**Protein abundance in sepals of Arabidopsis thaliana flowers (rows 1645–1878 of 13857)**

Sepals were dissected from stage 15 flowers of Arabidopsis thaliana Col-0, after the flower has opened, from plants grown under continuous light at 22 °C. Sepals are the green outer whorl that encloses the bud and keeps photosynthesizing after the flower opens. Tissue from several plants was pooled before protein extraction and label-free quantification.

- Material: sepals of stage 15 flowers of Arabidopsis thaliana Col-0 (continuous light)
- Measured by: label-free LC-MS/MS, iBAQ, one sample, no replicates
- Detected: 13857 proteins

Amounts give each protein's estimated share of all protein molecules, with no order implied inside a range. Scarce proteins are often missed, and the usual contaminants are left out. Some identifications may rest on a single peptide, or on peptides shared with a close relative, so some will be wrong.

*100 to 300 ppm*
gene name	protein name
AARE	Acylamino-acid-releasing enzyme
At1g09490	NAD-dependent epimerase/dehydratase domain-containing protein
At1g11930	Pyridoxal phosphate homeostasis protein
At1g18270	Ketose-bisphosphate aldolase class-II family protein
At1g67350	At1g67350
At2g34040	Apoptosis inhibitory protein 5 (API5)
At2g35040	MGS-like domain-containing protein
At2g35820	Uncharacterized protein At2g35820
At2g46540	At2g46540/F11C10.23
At3g53970	Probable proteasome inhibitor
At4g13780	Methionine--tRNA ligase, cytoplasmic
At4g20830	Berberine bridge enzyme-like 19
At4g29700	Uncharacterized protein
At5g11560	ER membrane protein complex subunit 1
At5g26710	Glutamate--tRNA ligase, cytoplasmic
AT5G37360	
At5g45670	GDSL esterase/lipase At5g45670
At5g48220	indole-3-glycerol-phosphate synthase
At5g51010	Rubredoxin-like superfamily protein
BAM1	Beta-amylase 1, chloroplastic
CHLD	Magnesium-chelatase subunit ChlD, chloroplastic
CSLE1	Cellulose synthase-like protein E1
CSLG3	Cellulose synthase-like protein G3
DAAT	D-amino-acid transaminase, chloroplastic
DIT1	Dicarboxylate transporter 1, chloroplastic
ECA1	Calcium-transporting ATPase 1, endoplasmic reticulum-type
EXO	Protein EXORDIUM
FXG1	Alpha-L-fucosidase 3
GDPDL1	Glycerophosphodiester phosphodiesterase GDPDL1
GLDH	L-galactono-1,4-lactone dehydrogenase, mitochondrial
HAT	Zinc finger BED domain-containing protein DAYSLEEPER
HCF164	Thioredoxin-like protein HCF164, chloroplastic
HSP70-17	Heat shock 70 kDa protein 17
HXK2	Hexokinase-2
IMPL1	Phosphatase IMPL1, chloroplastic
ISA3	Isoamylase 3, chloroplastic
ISU1	Iron-sulfur cluster assembly protein 1
LACS6	Long chain acyl-CoA synthetase 6, peroxisomal
LKHA4	Leucine aminopeptidase
LQY1	Protein disulfide-isomerase LQY1, chloroplastic
LSM3B	Sm-like protein LSM3B
LYM2	LysM domain-containing GPI-anchored protein 2
MAGO	Protein mago nashi homolog
MT-CYB	Cytochrome b
NIR1	Ferredoxin--nitrite reductase, chloroplastic
NSF	Vesicle-fusing ATPase
ORP3C	Oxysterol-binding protein-related protein 3C
PCS1	Glutathione gamma-glutamylcysteinyltransferase 1
PGM	Phosphoglycerate mutase-like protein
PK	Pyridoxal kinase
PRP19B	Pre-mRNA-processing factor 19 homolog 2
RABF1	Ras-related protein RABF1
RH11	DEAD-box ATP-dependent RNA helicase 11
RPL14A	Large ribosomal subunit protein eL14z
RPL17	Large ribosomal subunit protein bL17c
RPL19A	Large ribosomal subunit protein eL19x
SBE2.2	1,4-alpha-glucan-branching enzyme 2-2, chloroplastic/amyloplastic
SCPL26	Serine carboxypeptidase-like 26
SEC24A	Protein transport protein SEC24 A
SEC31B	Protein transport protein SEC31 homolog B
SSL4	Protein STRICTOSIDINE SYNTHASE-LIKE 4
SUC2	Sucrose transport protein SUC2
SYP132	Syntaxin-132
UBP1C	Oligouridylate-binding protein 1C
UGT74B1	UDP-glycosyltransferase 74B1

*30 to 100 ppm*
gene	protein name
4CLL7	4-coumarate--CoA ligase-like 7
ABC1K1	Protein ACTIVITY OF BC1 COMPLEX KINASE 1, chloroplastic
ABC1K3	Protein ACTIVITY OF BC1 COMPLEX KINASE 3, chloroplastic
ABC1K7	Protein ACTIVITY OF BC1 COMPLEX KINASE 7, chloroplastic
ABCF1	ABC transporter F family member 1
ABCG36	ABC transporter G family member 36
ADH1	Alcohol dehydrogenase class-P
APPB1	
ARP4	Actin-related protein 4
At1g02335	Germin-like protein subfamily 2 member 2
At1g02475	Polyketide cyclase/dehydrase and lipid transport superfamily protein
At1g11360	UspA domain-containing protein
At1g21670	(thale cress) hypothetical protein
At1g31160	HINT 2
At1g33811	GDSL esterase/lipase At1g33811
At1g47710	Serpin-ZX
At1g49740	(thale cress) hypothetical protein
At1g66130	NAD(P)-binding Rossmann-fold superfamily protein
At1g67360	REF/SRPP-like protein At1g67360
At1g72550	Phenylalanine--tRNA ligase beta subunit, cytoplasmic
At1g76010	Uncharacterized protein At1g76010
At2g04570	GDSL esterase/lipase At2g04570
At2g17695	UPF0548 protein At2g17695
At2g18770	Signal recognition particle receptor subunit beta
At2g40290	Eukaryotic translation initiation factor 2 subunit alpha homolog
At2g43945	Cysteine sulfinate desulfinase/cysteine desulfurase and related enzymes
At2g45300	3-phosphoshikimate 1-carboxyvinyltransferase, chloroplastic
At3g04600	Tryptophan--tRNA ligase, cytoplasmic
At3g05950	Germin-like protein subfamily 1 member 7
At3g13560	Glucan endo-1,3-beta-glucosidase 4
At3g13860	Chaperonin CPN60-like 2, mitochondrial
At3g15430	Uncharacterized protein At3g15430
At3g22850	(thale cress) hypothetical protein
At3g23300	Probable methyltransferase PMT1
At3g28810	DUF1216 domain-containing protein
At3g44620	acid phosphatase
At3g56060	Glucose-methanol-choline oxidoreductase N-terminal domain-containing protein
At3g59840	Allyl alcohol dehydrogenase-like protein
At4g02340	soluble epoxide hydrolase
At4g09750	NAD(P)-binding Rossmann-fold superfamily protein
At4g10260	Probable fructokinase-5
At4g10320	Isoleucine--tRNA ligase, cytoplasmic
At4g15545	Uncharacterized protein At4g15545
AT4G17100	
At4g29670	Thioredoxin-like 2-2, chloroplastic
At5g10730	NAD(P)-binding domain-containing protein
At5g14260	Uncharacterized protein At5g14260
At5g17530	phosphoglucomutase (alpha-D-glucose-1,6-bisphosphate-dependent)
At5g23890	AT5G23890 protein
At5g24260	At5g24260
At5g40450	Uncharacterized protein At5g40450
At5g51830	Probable fructokinase-7
At5g53140	Probable protein phosphatase 2C 76
At5g57040	VOC domain-containing protein
At5g59870	Probable histone H2A.7
BCE2	Lipoamide acyltransferase component of branched-chain alpha-keto acid dehydrogenase complex, mitochondrial
BGLU26	Beta-glucosidase 26, peroxisomal
BGLU40	Beta-glucosidase 40
BXL6	Probable beta-D-xylosidase 6
CARA	Carbamoyl phosphate synthase small chain, chloroplastic
ChlADR2	NADPH-dependent aldehyde reductase 2, chloroplastic
CLPP3	ATP-dependent Clp protease proteolytic subunit 3, chloroplastic
CLPR2	ATP-dependent Clp protease proteolytic subunit-related protein 2, chloroplastic
CPA	N-carbamoylputrescine amidase
CRT3	Calreticulin-3
CYC1-2	Cytochrome c1 2, heme protein, mitochondrial
CYP26-2	Peptidyl-prolyl cis-trans isomerase CYP26-2, chloroplastic
CYP71B26	Cytochrome P450 71B26
DDI1	Protein DNA-DAMAGE INDUCIBLE 1
DEGP5	Protease Do-like 5, chloroplastic
EIF2B	Eukaryotic translation initiation factor 2 subunit beta
ENODL9	Early nodulin-like protein 9
ETFB	Electron transfer flavoprotein subunit beta, mitochondrial
FAHD1	Oxaloacetate tautomerase FAHD1, mitochondrial
FLA9	Fasciclin-like arabinogalactan protein 9
FLU	Protein FLUORESCENT IN BLUE LIGHT, chloroplastic
GDH1	Glutamate dehydrogenase 1
GNAT8	GCN5-related N-acetyltransferase 8
GRF5	14-3-3-like protein GF14 upsilon
GRF8	14-3-3-like protein G-BOX factor 14 kappa
GSTL2	Glutathione S-transferase L2, chloroplastic
GSTT1	Glutathione S-transferase T1
GSTU16	Glutathione S-transferase U16
GSTZ1	Glutathione S-transferase Z1
HEME1	Uroporphyrinogen decarboxylase 1, chloroplastic
HHL1	Protein HHL1, chloroplastic
HISN1B	ATP phosphoribosyltransferase 2, chloroplastic
HMGS	Hydroxymethylglutaryl-CoA synthase
HOL1	Thiocyanate methyltransferase 1
HOP2	Hsp70-Hsp90 organizing protein 2
IDH6	Isocitrate dehydrogenase [NAD] catalytic subunit 6, mitochondrial
ILR1	IAA-amino acid hydrolase ILR1
ISPD	2-C-methyl-D-erythritol 4-phosphate cytidylyltransferase, chloroplastic
ISPF	2-C-methyl-D-erythritol 2,4-cyclodiphosphate synthase, chloroplastic
JMJ30	Lysine-specific demethylase JMJ30
MDAR5	Monodehydroascorbate reductase, chloroplastic/mitochondrial
MIC60	MICOS complex subunit MIC60, mitochondrial
MORF9	Multiple organellar RNA editing factor 9, chloroplastic
MPC3	Mitochondrial pyruvate carrier 3
NAA15	N-terminal acetyltransferase A complex auxiliary subunit NAA15
NDB2	External alternative NAD(P)H-ubiquinone oxidoreductase B2, mitochondrial
ndhK	NAD(P)H-quinone oxidoreductase subunit K, chloroplastic
ndhU	NAD(P)H-quinone oxidoreductase subunit U, chloroplastic
NPF2.11	Protein NRT1/ PTR FAMILY 2.11
NQR	NADPH:quinone oxidoreductase
OEP37	Outer envelope pore protein 37, chloroplastic
OVA6	Proline--tRNA ligase, chloroplastic/mitochondrial
OXP1	5-oxoprolinase 1
PAB	Protein IN CHLOROPLAST ATPASE BIOGENESIS, chloroplastic
PAB4	Polyadenylate-binding protein 4
PAP9	Probable plastid-lipid-associated protein 9, chloroplastic
PAT1	Anthranilate phosphoribosyltransferase, chloroplastic
PDH-E1 ALPHA	Pyruvate dehydrogenase E1 component subunit alpha-3, chloroplastic
PDIL5-2	Protein disulfide-isomerase 5-2
PDX2	Probable pyridoxal 5'-phosphate synthase subunit PDX2
PER32	Peroxidase 32
PFK5	ATP-dependent 6-phosphofructokinase 5, chloroplastic
PGL5	Probable 6-phosphogluconolactonase 5
PHOS32	Universal stress protein PHOS32
PKP1	Plastidial pyruvate kinase 1, chloroplastic
PNSB1	Photosynthetic NDH subunit of subcomplex B 1, chloroplastic
PPA3	Soluble inorganic pyrophosphatase 3
PPOX1	Protoporphyrinogen oxidase 1, chloroplastic
PPT1	Phosphoenolpyruvate/phosphate translocator 1, chloroplastic
PRA1B2	PRA1 family protein B2
PROC1	Pyrroline-5-carboxylate reductase
PSL5	Probable glucan 1,3-alpha-glucosidase
PXM16	Insulin-degrading enzyme-like 1, peroxisomal
PYL1	Abscisic acid receptor PYL1
RABA1E	Ras-related protein RABA1e
RABB1B	Ras-related protein RABB1b
RACK1C	Small ribosomal subunit protein RACK1x
RFNR1	Ferredoxin--NADP reductase, root isozyme 1, chloroplastic
RHIP1	RGS1-HXK1-interacting protein 1
RNS2	Ribonuclease 2
RPL27C	Large ribosomal subunit protein eL27x
RPL34A	Large ribosomal subunit protein eL34z
RPP2B	Large ribosomal subunit protein P2y
RPS12A	Small ribosomal subunit protein eS12z
RPS19C	Small ribosomal subunit protein eS19x
RTNLB4	Reticulon-like protein B4
SCPL42	Serine carboxypeptidase-like 42
SHM3	Serine hydroxymethyltransferase 3, chloroplastic
sks12	
SOT16	Cytosolic sulfotransferase 16
SOT18	Cytosolic sulfotransferase 18
SR34	Serine/arginine-rich-splicing factor SR34
SRG1	Protein SRG1
STN7	Serine/threonine-protein kinase STN7, chloroplastic
SUFE1	SufE-like protein 1, chloroplastic/mitochondrial
TED6	Protein TRACHEARY ELEMENT DIFFERENTIATION-RELATED 6
TIF3H1	Eukaryotic translation initiation factor 3 subunit H
TOC33	Translocase of chloroplast 33, chloroplastic
TOC34	Translocase of chloroplast 34, chloroplastic
TPLATE	Protein TPLATE
TPS7	Probable alpha,alpha-trehalose-phosphate synthase [UDP-forming] 7
TSN2	Ribonuclease TUDOR 2
TWN2	Valine--tRNA ligase, mitochondrial 1
UBC30	Ubiquitin-conjugating enzyme E2 30
UBP13	Ubiquitin C-terminal hydrolase 13
UCH3	Ubiquitin carboxyl-terminal hydrolase 3
UGD3	UDP-glucose 6-dehydrogenase 3
UGE5	UDP-glucose 4-epimerase 5
UXS2	UDP-glucuronic acid decarboxylase 2
VIK	Serine/threonine-protein kinase VIK
WPP2	WPP domain-containing protein 2
XBCP3	
XCP2	Cysteine protease XCP2
XYN5	Endo-1,4-beta-xylanase 5